PA 16:0_18:0

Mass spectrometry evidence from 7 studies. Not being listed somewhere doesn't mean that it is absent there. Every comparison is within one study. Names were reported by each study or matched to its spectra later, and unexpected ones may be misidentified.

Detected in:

* CHO-K1 GS cells (Cricetulus griseus) — 1 study
* CHO-K1 cells (Cricetulus griseus) — 1 study
* CHO-DXB11 cells (Cricetulus griseus) — 1 study
* HCT116 cells (Homo sapiens) — 1 study
* 786-O xenograft tumor (Homo sapiens with Mus musculus) — 1 study
* PANC-1 cells (Homo sapiens) — 1 study
* SW1990 cells (Homo sapiens) — 1 study
* skin (Mus musculus) — 1 study
* backfat (Sus scrofa) — 1 study
* liver (Sus scrofa) — 1 study

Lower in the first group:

* ECI2 overexpression vs negative control vector, in human HCT116 colorectal cancer cells: 2.4× (n=3)